Title: Tryptophan-pathway metabolites in whole brain of sham-exposed mice

Whole brains were taken from control mice in a study of 4.9 GHz radiofrequency radiation, a frequency used in 5G networks. These mice were handled like the exposed animals but received no radiation and no probiotics. A targeted LC-MS/MS panel measured tryptophan and its products along three routes: the serotonin branch, the kynurenine branch leading to NAD precursors, and the indoles made by gut bacteria.

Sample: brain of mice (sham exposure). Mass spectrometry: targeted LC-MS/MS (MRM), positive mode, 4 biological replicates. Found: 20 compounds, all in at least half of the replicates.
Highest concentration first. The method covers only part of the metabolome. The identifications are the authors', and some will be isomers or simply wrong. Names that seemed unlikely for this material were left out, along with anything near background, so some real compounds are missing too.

* Nicotinamide
* Tryptophan
* 5-Hydroxyindoleacetic acid
* Kynurenine
* 5-Hydroxytryptophan
* Indole-3-propionic acid
* Indolelactic acid
* Serotonin
* Nicotinic acid
* Indoxyl sulfate
* 3-Hydroxykynurenine
* Picolinic acid
* Quinolinic acid
* 3-Hydroxyanthranilic acid
* Xanthurenic acid
* Indole-3-carboxylic acid
* Indole-3-carboxaldehyde
* Kynurenic acid
* Indole-3-acetamide
* N-Acetylserotonin

Nicotinamide and free tryptophan are far above every other metabolite in the panel, with the serotonin breakdown product 5-hydroxyindoleacetic acid a distant third. Indoles that come from gut bacteria, such as indole-3-propionic acid and indoxyl sulfate, were also measured in brain. These are thought to arrive through the circulation, and whole-brain tissue also contains some blood.